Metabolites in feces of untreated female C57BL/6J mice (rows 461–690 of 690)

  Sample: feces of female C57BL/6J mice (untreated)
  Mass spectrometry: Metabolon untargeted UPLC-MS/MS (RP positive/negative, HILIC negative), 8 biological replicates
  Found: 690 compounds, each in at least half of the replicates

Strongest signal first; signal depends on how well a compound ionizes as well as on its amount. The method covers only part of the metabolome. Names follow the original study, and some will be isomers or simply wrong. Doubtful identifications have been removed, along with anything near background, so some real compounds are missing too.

  Mannitol or Sorbitol
  Pterin
  3beta-Hydroxy-5-cholenoic acid
  Galactonic acid
  Benzoic acid
  Biotin
  N-Acetyl-3-methylhistidine (tentative)
  CAR 18:2 (tentative)
  3-Hydroxysuberic acid
  Pyrraline
  2,3-Dihydroxybutyric acid
  Urobilin
  N2-Acetyllysine
  gamma-Glu-Ser
  Anthranilic acid
  HexCer 18:1;O2/16:0
  25-Hydroxycholesterol sulfate
  Gulonic acid (tentative)
  PI 16:0_18:2  detected in 6 of 8
  1-Methylhistidine
  N1,N12-Diacetylspermine
  SM 18:1;O2/16:0;O (tentative)
  PC 16:0_22:6  detected in 6 of 8
  Thiamine  detected in 7 of 8
  Biliverdin
  Ergothioneine
  2-Hydroxy-4-(methylthio)butanoic acid
  Pyruvic acid
  LPC 24:0
  N-Acetylalanine
  Methylmalonic acid  detected in 7 of 8
  Phe-Ala
  Dimethylmalonic acid
  PC 14:0_16:0
  Xanthurenic acid  detected in 6 of 8
  CAR 20:4
  Ethyl alpha-glucopyranoside
  Phenylpyruvic acid
  Cer 18:2;O2/16:0 (tentative)
  2'-Deoxymugineic acid  detected in 7 of 8
  CAR 14:0
  3-Amino-2-piperidone
  N-Oleoyl taurine  detected in 7 of 8
  2-Hydroxybutyric acid or 2-Hydroxyisobutyric acid
  Phenylacetic acid
  3'-GMP
  Linoleoylcholine (tentative)
  Cysteic acid
  PS 18:0_18:1  detected in 6 of 8
  LPE 18:0 (tentative)
  SM 33:1;O2 (tentative)  detected in 7 of 8
  DGMG 16:0 (tentative)
  PE 18:0_20:4  detected in 7 of 8
  FA 14:2 (tentative)
  5-Methyluridine
  FA 24:6
  N-Acetylglucosaminylasparagine
  2'-O-Methylcytidine
  Dihydroferulic acid
  4-Hydroxybenzoic acid
  2-Oxoarginine (tentative)
  Mannonic acid (tentative)
  N1-Methyl-2-pyridone-5-carboxamide
  Glycerophosphoserine (tentative)
  Nicotianamine
  Adenylylguanosine (tentative)
  Adenylyl(3'-5')cytidine
  DG 34:3 (tentative)  detected in 6 of 8
  4-Hydroxyphenylacetic acid
  Lignoceroyl ethanolamide (tentative)  detected in 7 of 8
  2',3'-Cyclic GMP
  N-Acetylcysteine
  Anserine
  Ethylmalonic acid
  Uric acid
  N-Formylmethionine
  Desmosterol  detected in 7 of 8
  FA 12:1;DC (tentative)
  Octadecanedioic acid
  Lithocholic acid sulfate  detected in 7 of 8
  Glycerophosphoinositol (tentative)
  Thioproline
  4-Methyl-5-thiazoleethanol
  LPS 16:0 (tentative)  detected in 7 of 8
  Retinol
  1-Methylguanosine
  3-Hydroxydodecanedioic acid (tentative)
  D-Urobilin
  N-Acetyl-1-methylhistidine (tentative)
  3beta-Hydroxy-5-cholestenoic acid
  4-Hydroxycinnamic acid
  Adipic acid
  2-Methylcitric acid or Homocitric acid
  MGDG 18:3_18:3 (tentative)  detected in 6 of 8
  Tricarballylic acid
  DG 16:0_18:3 (tentative)  detected in 6 of 8
  FA 16:1;DC (tentative)  detected in 7 of 8
  Palmitoylcholine
  3-Hydroxyadipic acid
  N6-Acetyllysine
  FAD
  Caproic acid
  Lyxonic acid
  Dihydrothymine  detected in 7 of 8
  CAR 20:3 (tentative)
  S-Sulfocysteine
  Argininosuccinic acid  detected in 7 of 8
  2',3'-Cyclic UMP
  Ile-Gly
  2,3-Dihydroxy-2-methylbutanoic acid
  Arabitol or Xylitol
  N-Acetylcitrulline
  5alpha-Pregnane-3beta,20alpha-diol monosulfate
  Uridylyl-(3'-5')-uridine
  Eicosanedioic acid
  N-Acetyl-beta-glucosaminylamine
  Cytidylyluridine (tentative)
  Allantoin
  PC 16:0_18:0  detected in 6 of 8
  3-Oxocholic acid  detected in 5 of 8
  Protoporphyrin IX  detected in 7 of 8
  3'-AMP
  LPA 16:0  detected in 7 of 8
  o-Tyrosine  detected in 7 of 8
  PC P-16:0/18:2 (tentative)  detected in 6 of 8
  LPC 16:0 (tentative)
  LPI 18:1  detected in 7 of 8
  3-Hydroxybehenic acid (tentative)  detected in 7 of 8
  Val-Gly
  CAR 17:0 (tentative)  detected in 5 of 8
  Quinolinic acid
  Arachidoyl ethanolamide (tentative)
  Tyr-Gly  detected in 6 of 8
  Ketoleucine
  Kynurenic acid
  Tauroursodeoxycholic acid
  CAR 14:1 (tentative)  detected in 5 of 8
  S-Methylcysteine
  3-Methyl-2-oxovaleric acid
  N-Stearoyltaurine
  N2,N6-Diacetyllysine
  DG 18:3_18:3 (tentative)  detected in 4 of 8
  gamma-Glu-Trp  detected in 7 of 8
  Taurodeoxycholic acid  detected in 5 of 8
  3-Hydroxy-2-ethylpropionic acid  detected in 5 of 8
  Guanylyl-(3'-5')-adenosine (tentative)
  Oleanolic acid  detected in 7 of 8
  Tryptophol
  Chenodeoxycholic acid sulfate  detected in 6 of 8
  Hippuric acid  detected in 5 of 8
  Allothreonine
  Syringic acid
  Fucose  detected in 5 of 8
  LPI 18:2 (tentative)  detected in 5 of 8
  N-Palmitoylglycine
  CAR 5:0;DC  detected in 5 of 8
  Sinapic acid
  Linolenoyl ethanolamide (tentative)  detected in 6 of 8
  Guanylyl-(3'-5')-uridine
  Guanylylcytidine
  PC 18:0_22:6  detected in 4 of 8
  Cytidylylcytidine (tentative)
  3-Methyladipic acid
  Heptadecanedioic acid
  CAR 20:2 (tentative)  detected in 7 of 8
  Urea  detected in 7 of 8
  LPG 18:2 (tentative)  detected in 5 of 8
  Uridylylcytidine (tentative)
  Indole-3-propionic acid
  N-Acetylhomocitrulline  detected in 6 of 8
  1-Methyladenosine  detected in 5 of 8
  DGMG 18:2 (tentative)  detected in 5 of 8
  4-Hydroxyphenyllactic acid
  N-Acetyl-2-aminoadipic acid
  gamma-CEHC glucuronide (tentative)
  Desaminotyrosine  detected in 7 of 8
  FA 16:3
  Docosanedioic acid  detected in 7 of 8
  p-Cresol sulfate
  4-Hydroxybenzaldehyde  detected in 7 of 8
  Indole-3-acetic acid  detected in 7 of 8
  MG 20:3  detected in 6 of 8
  LPE 20:4 (tentative)
  4-Hydroxyphenylpyruvic acid
  Taurochenodeoxycholic acid
  N-Acetyl-beta-alanine  detected in 7 of 8
  8-Hydroxyoctanoic acid
  Tyrosol
  Sucrose  detected in 4 of 8
  Stearoylcholine (tentative)  detected in 6 of 8
  2-Hydroxydecanoic acid
  gamma-Glu-Tyr
  5-HETE  detected in 5 of 8
  Xanthosine  detected in 7 of 8
  Cysteinesulfinic acid  detected in 7 of 8
  N-Acetylphenylalanine
  Cytidylyl-(3'-5')-guanosine
  Hypotaurine  detected in 6 of 8
  N-Oleoyl serine  detected in 6 of 8
  Heptanoic acid  detected in 5 of 8
  Galactosylglycerol  detected in 7 of 8
  Enterolactone sulfate
  N-Linoleoyltaurine (tentative)  detected in 4 of 8
  Phenyllactic acid  detected in 6 of 8
  2-Hydroxy-3-methylpentanoic acid  detected in 7 of 8
  N-Glycolylneuraminic acid
  Chrysoeriol  detected in 7 of 8
  CAR 18:3 (tentative)  detected in 4 of 8
  Indolelactic acid  detected in 6 of 8
  N-Acetylleucine
  Aconitic acid  detected in 7 of 8
  Digalactosylglycerol (tentative)  detected in 5 of 8
  N-Formylphenylalanine  detected in 6 of 8
  Uridylyl-(3'-5')-guanosine
  5-Hydroxylysine  detected in 4 of 8
  Stearidonic acid  detected in 5 of 8
  2-Hydroxyisocaproic acid  detected in 6 of 8
  PI 16:0_18:1 (tentative)  detected in 4 of 8
  Cytidine 2',3'-cyclic phosphate
  Carbamoylaspartic acid  detected in 6 of 8
  Cytidylyl-(3'-5')-adenosine
  Phenylacetylglycine  detected in 5 of 8
  Orotidine  detected in 5 of 8
  LPC 16:1 (tentative)  detected in 4 of 8
  Sulfocholic acid  detected in 5 of 8
  MG 20:4  detected in 4 of 8
  3-Indoleglyoxylic acid  detected in 7 of 8
  MGMG 16:0 (tentative)  detected in 4 of 8
  Succinyladenosine  detected in 4 of 8
  2'-O-Methyluridine  detected in 4 of 8